# Polar metabolite profile of Escherichia coli clinical isolate MS14385 in RPMI 1640

A clinical bloodstream isolate of Escherichia coli, MS14385, was grown overnight in LB broth and then resuspended in RPMI 1640 medium for a short incubation at 37 °C. Metabolism was arrested in cold PBS, and the cells were washed and then extracted by freeze–thaw in methanol–water. Small polar molecules were profiled by HILIC liquid chromatography–mass spectrometry in negative mode against a library of authentic standards.

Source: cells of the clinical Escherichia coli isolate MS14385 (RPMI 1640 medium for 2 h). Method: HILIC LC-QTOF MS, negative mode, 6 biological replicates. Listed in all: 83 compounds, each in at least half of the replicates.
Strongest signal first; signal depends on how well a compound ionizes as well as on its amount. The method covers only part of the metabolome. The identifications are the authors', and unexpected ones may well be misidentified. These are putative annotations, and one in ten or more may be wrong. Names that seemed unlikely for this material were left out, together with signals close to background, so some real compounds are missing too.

1. Succinic acid
2. Glutamic acid
3. Malic acid
4. Xanthine
5. Pantothenic acid
6. 3-Phosphoglyceric acid
7. Glutathione disulfide
8. AMP
9. Pyroglutamic acid
10. NADH
11. Isoleucine
12. Adenine
13. GABA
14. UDP-glucose
15. Valine
16. Tyrosine
17. UMP
18. N-Acetylglutamic acid
19. Adenosine
20. Fumaric acid
21. CMP
22. Hypoxanthine
23. ADP
24. Leucine
25. UDP
26. Acetyl-CoA
27. Palmitic acid
28. Phosphoenolpyruvic acid
29. UDP-galactose
30. Uridine
31. Coenzyme A | detected in 5 of 6
32. Phenylalanine
33. UDP-N-acetylglucosamine
34. Thymine
35. Glyceric acid
36. cAMP
37. ATP
38. Aspartic acid
39. Glucose 6-phosphate
40. Alanine
41. Trehalose
42. Glutathione
43. NADPH
44. Cytidine
45. GMP
46. Fructose
47. FAD
48. Orotic acid
49. dAMP
50. Proline
51. Vaccenic acid
52. dCMP
53. Thiamine pyrophosphate
54. Nicotinic acid | detected in 5 of 6
55. Threonine
56. Arginine
57. Citric acid
58. 2-Oxoglutaric acid
59. Lauric acid
60. Inosine
61. Glucose
62. Myristic acid
63. Methionine
64. 2-Isopropylmalic acid
65. Glucose 1-phosphate
66. Histidine
67. Ribose
68. Guanosine
69. Homoserine
70. Uracil
71. Tryptophan
72. S-Adenosylhomocysteine
73. 4-Hydroxyphenylpyruvic acid
74. 5'-Methylthioadenosine
75. Isocitric acid
76. Glycerol
77. Deoxycytidine
78. Glycerol 3-phosphate
79. Guanine | detected in 5 of 6
80. 3-Methyl-2-oxovaleric acid
81. Dihydroxyacetone phosphate
82. beta-Alanine
83. 2-Methylcitric acid

The tricarboxylic acid cycle intermediates succinic and malic acid rank at the top along with glutamic acid. Pantothenic acid, the vitamin precursor of coenzyme A, ranks prominently, and both coenzyme A and acetyl-CoA are detected. AMP, NADH and glutathione disulfide also rank among the strongest signals.